**Galactose 1-phosphate**

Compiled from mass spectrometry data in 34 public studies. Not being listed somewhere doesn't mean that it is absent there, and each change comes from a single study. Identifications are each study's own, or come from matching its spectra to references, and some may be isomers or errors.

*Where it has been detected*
liver (Mus musculus)  4 studies
milk (Bos taurus)  2 studies
gastrocnemius muscle (Mus musculus)  2 studies
quadriceps muscle (Mus musculus)  2 studies
brain (Mus musculus)  2 studies
whole body (Anopheles coluzzii with Plasmodium falciparum)  1 study
taproot (Beta vulgaris)  1 study
milk (Bos grunniens)  1 study
milk (Capra hircus)  1 study
whole body (Drosophila melanogaster)  1 study
liver (Eleutheronema tetradactylum)  1 study
root (Glycine max)  1 study
HEK293 cells (Homo sapiens)  1 study
Ramos cells (Homo sapiens)  1 study
breast milk (Homo sapiens)  1 study
PC-3M cells (Homo sapiens)  1 study
patient-derived xenograft tumor (Homo sapiens with Mus musculus)  1 study
breast tumor (Homo sapiens)  1 study
MCF-7 cells (Homo sapiens)  1 study
glioblastoma xenograft (Homo sapiens with Mus musculus)  1 study
Panc 10.05 cells (Homo sapiens)  1 study
ISE6 cells (Ixodes scapularis)  1 study
ISE6 cells (Ixodes scapularis with Anaplasma phagocytophilum)  1 study
ISE6 cells (Ixodes scapularis with Borrelia burgdorferi)  1 study
ISE6 cells (Ixodes scapularis with Rickettsia buchneri)  1 study
cultured cells (Klebsiella pneumoniae)  1 study
MSIE cells (Mus musculus)  1 study
lung (Mus musculus)  1 study
prostate (Mus musculus)  1 study
placenta (Mus musculus)  1 study
embryonic fibroblasts (Mus musculus)  1 study
striatum (Mus musculus)  1 study
hemolymph (Plagiodera versicolora)  1 study
cultured cells (Streptococcus pneumoniae)  1 study
heart (Sus scrofa)  1 study
milk (Sus scrofa)  1 study
leaf (Vitis vinifera)  1 study

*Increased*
brain tissue (cortex, hippocampus and thalamus) of male C57BL/6J mice; stroke ipsilateral vs sham, 2 weeks: 3.1x (n=6)
brain tissue (cortex, hippocampus and thalamus) of male C57BL/6J mice; stroke ipsilateral vs sham, 8 weeks: 2.2x (n=6)
Streptococcus pneumoniae D39 cells grown in chemically defined medium; manganese stress vs untreated: 2.2x (n=6)
Streptococcus pneumoniae D39 cells grown in chemically defined medium; zinc stress vs untreated: 5.2x (n=6)
roots of soybean (Glycine max) plants; salt stress vs untreated: 3.7x (n=4)

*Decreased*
Streptococcus pneumoniae D39 cells grown in chemically defined medium; spxB mutant vs wild type: 11x (n=6)
Streptococcus pneumoniae D39 cells grown in chemically defined medium; spxB lctO double mutant vs wild type: 6.7x (n=6)
liver of female C57BL/6 mice; TCDD 10 µg/kg vs sesame oil vehicle (every 4 days for 28 days): 2x (n=5)
lyophilized dairy products made from cow's milk; yogurt (fermented) vs non-fermented milk: 2.1x (n=5)
dorsolateral prostate lobes of 24-week-old FVB mice; Hi-MYC vs wild type, both on control diet: 1.7x (n=6)
taproots of greenhouse-grown sugarbeet (Beta vulgaris) plants; 120 d storage at 12 °C vs at harvest: 1.7x (n=6)

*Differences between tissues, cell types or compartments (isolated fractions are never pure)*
brain tissue (cortex, hippocampus and thalamus) of male C57BL/6J mice; ipsilateral vs contralateral hemisphere, 2 weeks after stroke: 2.6x higher (n=6)
brain tissue (cortex, hippocampus and thalamus) of male C57BL/6J mice; ipsilateral vs contralateral hemisphere, 8 weeks after stroke: 2.3x higher (n=6)